**Metabolites in mucus from duodenal Peyer's patches of Bactrian camels (HILIC negative mode)**

Mucus was swabbed from the surface of Peyer's patches in the duodenum of healthy Bactrian camels after the lumen was rinsed with saline. Unlike most ruminants, Bactrian camels have Peyer's patches along the whole small intestine. These lymphoid follicles sample antigens from the gut lumen. Extracts were profiled by untargeted HILIC LC-MS/MS in negative ion mode.

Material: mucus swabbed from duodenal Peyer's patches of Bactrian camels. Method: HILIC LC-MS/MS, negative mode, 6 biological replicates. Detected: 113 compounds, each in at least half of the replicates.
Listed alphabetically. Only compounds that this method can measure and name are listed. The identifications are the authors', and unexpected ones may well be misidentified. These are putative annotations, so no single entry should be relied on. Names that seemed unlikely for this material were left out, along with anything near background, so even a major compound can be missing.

12-Ketodeoxycholic acid; 2-Aminoadipic acid; 2-Hydroxy-3-methylbutyric acid; 2-Hydroxyisobutyric acid; 2-Hydroxyisocaproic acid; 2-Methylcitric acid; 2-Oxoglutaric acid; 3-Hydroxy-3-methylglutaric acid; 3-Hydroxybutyric acid; 3-Methyl-2-oxobutanoic acid; 4-Guanidinobutanoic acid; 4-Hydroxycinnamic acid; 5-Methyluridine; 7-Ketodeoxycholic acid; Acetylglycine; Adenine; ADP; Ala-Ala; Ala-Val; Allantoin; alpha-Linolenic acid; Arachidonic acid; Asp-Glu; Asparagine; Azelaic acid.
Benzoic acid; Biliverdin; cAMP; Caproic acid; Carbamoylaspartic acid; Carnosine; Cholic acid; cis-Aconitic acid; Citric acid; CMP; Creatinine; Cystathionine; Cysteic acid; dCMP; Deoxycholic acid; Deoxyguanosine; Desaminotyrosine; dTMP; EPA; Ferulic acid; Gluconic acid; Glucose; Glucose 6-phosphate; Glucuronic acid; Glutamic acid.
Glutamine; Gly-Leu; Glyceric acid; Glycerol 3-phosphate; Glycodeoxycholic acid; Guanosine; Hexadecanedioic acid; Hydroxyphenyllactic acid; Hypotaurine; Hypoxanthine; IMP; Indole-3-acetic acid; Indole-3-carboxylic acid; Indolelactic acid; Isethionic acid; Isoleucine; Kynurenic acid; Lactic acid; Lauric acid; Leu-Val; Lithocholic acid; LPA 16:0; LPA 18:1; Malic acid; Methionine.
myo-Inositol; N-Acetylalanine; N-Acetylglucosamine; N-Acetylglucosamine 6-phosphate; N-Acetylleucine; N-Acetylserine; N-Acetylvaline; N-Glycolylneuraminic acid; Nicotinic acid; Ornithine; Orotic acid; Pantothenic acid; PE 16:0_18:2; Pentadecanoic acid; Phenylacetylglycine; Phosphoethanolamine; Pseudouridine; Pyroglutamic acid; Pyrophosphate; Riboflavin; Ribose; Ribulose 5-phosphate; S-Adenosylhomocysteine; Sebacic acid; Succinic acid.
Taurine; Taurochenodeoxycholic acid; Taurocholic acid; Taurodeoxycholic acid; Tetradecanedioic acid; Threonic acid; Threonine; Thymidine; Tryptophan; Tyrosine; UMP; Uracil; Xanthosine.

The list combines host-derived compounds such as nucleotides, organic acids and amino acids with conjugated and secondary bile acids (taurocholic, glycodeoxycholic, deoxycholic and lithocholic acid) and diet-derived phenolic acids such as ferulic and 4-hydroxycinnamic acid. Short dipeptides such as Ala-Ala and Leu-Val are also present. Swabbed mucus carries luminal, microbial and dietary material as well as host secretions, so not every compound reflects Peyer's patch tissue itself.